Negative-mode retinal lipid levels across normal development and oxygen-induced retinopathy in mouse pups

In the oxygen-induced retinopathy model, mouse pups and their nursing mothers are kept at 75% oxygen from postnatal day 7 to 12. This hyperoxia obliterates central retinal vessels. After the return to room air the retina becomes hypoxic, and pathological neovascularization develops, peaking around postnatal day 17. Retinas were collected at several time points after the return to room air and compared with those of pups developing normally at matching ages, using negative-mode reverse-phase LC-MS.

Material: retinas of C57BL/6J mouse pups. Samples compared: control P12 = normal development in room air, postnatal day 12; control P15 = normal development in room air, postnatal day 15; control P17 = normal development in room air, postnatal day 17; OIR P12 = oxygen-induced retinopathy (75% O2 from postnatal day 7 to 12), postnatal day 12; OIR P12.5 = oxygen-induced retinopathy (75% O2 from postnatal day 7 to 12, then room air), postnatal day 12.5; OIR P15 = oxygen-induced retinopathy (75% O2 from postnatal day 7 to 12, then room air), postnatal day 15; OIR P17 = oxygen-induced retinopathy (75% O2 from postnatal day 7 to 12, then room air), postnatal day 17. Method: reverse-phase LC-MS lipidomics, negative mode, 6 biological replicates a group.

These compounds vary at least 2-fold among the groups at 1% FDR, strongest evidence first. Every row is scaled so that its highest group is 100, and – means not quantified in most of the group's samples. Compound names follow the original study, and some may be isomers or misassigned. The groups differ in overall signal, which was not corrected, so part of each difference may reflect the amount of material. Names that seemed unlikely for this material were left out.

Molecule,control P12,control P15,control P17,OIR P12,OIR P12.5,OIR P15,OIR P17
PC 22:6_32:6,29,45,100,10,18,42,55
PC 22:6_34:6,35,55,100,12,19,52,64
PC 20:4_34:6,34,52,100,13,18,50,69
PE 18:2_22:6,47,70,100,17,18,47,77
PG 16:0_20:4,37,59,100,17,22,66,96
PE 20:3_22:6,35,60,100,16,19,51,67
PC 22:6_34:5,43,63,100,17,23,54,57
PE 20:4_20:4,52,79,100,21,24,55,80
PC 20:4_36:6,44,64,100,19,25,70,75
PE 20:4_22:6,35,64,100,22,28,55,67
PG 16:0_20:2,52,81,100,19,24,71,96
PC 20:4_34:5,42,62,100,19,23,58,77
FA 20:2,50,72,94,26,22,53,100
PC 22:6_36:6,48,76,100,22,32,88,80
FA 18:2,45,68,93,19,18,45,100
PE 22:6_22:6,35,73,100,22,31,49,59
PE 20:2_22:6,50,78,100,26,31,60,77
PG 18:0_20:4,48,73,94,21,32,74,100
PE 22:6_24:6,36,68,100,28,36,70,78
FA 20:4,39,73,100,21,26,54,88
PC 20:4_20:4,65,81,100,32,32,59,92
PE O-16:0/22:6,40,61,82,25,41,75,100
LPC 18:0,40,53,98,22,29,67,100
PC 22:6_38:6,45,66,75,24,33,100,80
PC 18:2_22:6,65,81,100,33,32,59,92
FA 18:3,54,60,75,24,27,51,100
FA 22:6,37,66,100,24,23,43,63
PI 18:0_20:3,41,30,18,82,100,86,42
SM 18:1;O2/20:0,66,85,100,35,30,79,79
LPE 18:0,40,58,100,21,29,62,79
SM 18:1;O2/22:1,78,93,100,40,30,89,79
LPC 16:0,54,63,100,26,31,69,83
SM 18:1;O2/22:0,75,90,100,39,31,96,84
PC 16:0_20:3,100,72,73,31,24,64,83
FA 17:1,100,38,24,82,56,49,37
PC 18:1_34:6,51,79,100,25,33,93,92
PE 16:1_18:1,50,37,26,100,81,58,39
PC 18:0_20:2,81,37,17,48,58,100,21
PC 18:1_18:2,100,40,32,29,19,33,56
CL 16:1_16:1_18:1_18:1,75,61,30,72,100,83,48
PE 18:0_20:3,66,52,38,68,77,100,74
PC 16:1_18:2,100,89,55,53,47,67,81
PC 14:0_16:1,100,83,47,78,90,84,75
PC 16:1_18:1,82,70,43,97,100,83,62
CL 16:0_16:1_18:1_18:1,80,78,45,71,100,84,58
CL 16:0_16:0_18:1_18:1,82,81,47,67,100,77,56
PE P-18:1/18:1,70,61,49,72,83,100,77
PE P-18:0/20:3,100,37,54,61,58,82,59

Phosphatidylcholines that pair 22:6 with very-long-chain polyunsaturated chains rise with age in normal retinas and are lowest in retinas at postnatal days 12 and 12.5 after hyperoxia. PI 18:0_20:3 and PE 18:0_20:3 peak in the retinopathy groups, though other 20:3-containing species, such as PC 16:0_20:3, do not. One 20:3 isomer is mead acid, a marker of essential fatty acid deficiency, but the isomer is not resolved in these names.